== Pantethine ==

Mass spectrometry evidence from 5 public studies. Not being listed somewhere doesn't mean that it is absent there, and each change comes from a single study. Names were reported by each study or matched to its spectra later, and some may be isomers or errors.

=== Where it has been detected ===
• whole body (Drosophila melanogaster)  1 study
• cecal contents (Mus musculus)  1 study
• cecal content (Rattus norvegicus)  1 study
• heart (Sus scrofa)  1 study

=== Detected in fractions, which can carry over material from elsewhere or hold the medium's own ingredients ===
• root apoplastic fluid, culture medium (Brassica rapa with Pseudomonas sp.)  1 study

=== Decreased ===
• bodies (thorax and abdomen) of adult male Drosophila melanogaster (w1118CS) | high sugar diet (7 days) vs control diet, both refed with glucose | 1.8× (n=5)